Metabolites of aerobic granular sludge from a laboratory sequencing batch reactor (positive-ion LC-MS)

Aerobic granular sludge is a granular microbial community used in biological wastewater treatment. This sludge came from a laboratory sequencing batch reactor fed acetate-based synthetic wastewater with ammonium. Samples cover signalling-molecule treatments (c-di-GMP and autoinducer-2) and storage and recovery conditions, pooled here. Extracts were measured by reverse-phase LC-MS/MS in positive ion mode.

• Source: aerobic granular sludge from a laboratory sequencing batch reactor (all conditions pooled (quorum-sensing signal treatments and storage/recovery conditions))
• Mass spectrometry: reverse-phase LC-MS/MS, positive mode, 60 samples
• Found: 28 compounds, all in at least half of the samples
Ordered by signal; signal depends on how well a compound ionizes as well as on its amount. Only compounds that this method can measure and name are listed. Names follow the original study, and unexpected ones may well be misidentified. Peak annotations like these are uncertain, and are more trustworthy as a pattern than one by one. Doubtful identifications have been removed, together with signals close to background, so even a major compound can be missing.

• Tryptophan
• Leu-Pro
• 5,6-Dimethylbenzimidazole
• Glutamic acid
• Indole-3-acetic acid
• Xanthine
• Anthranilic acid
• Gly-Phe
• Methionine
• Ala-Trp
• Arginine
• Hypoxanthine
• Phenylalanine
• Adenosine
• Aspartic acid
• Guanine
• AMP
• Thiamine
• Leu-Ala
• Gly-Val
• Gly-Tyr
• Glucose
• Cyclo(Pro-Tyr)
• Inosine
• 5'-Methylthioadenosine
• Agmatine
• Spermidine
• Deoxyadenosine

Tryptophan gives by far the strongest signal. The tryptophan-related metabolites anthranilic acid (its biosynthetic precursor) and indole-3-acetic acid are also detected. 5,6-Dimethylbenzimidazole, the lower ligand of bacterial vitamin B12, and several short dipeptides and purines point to an active microbial community.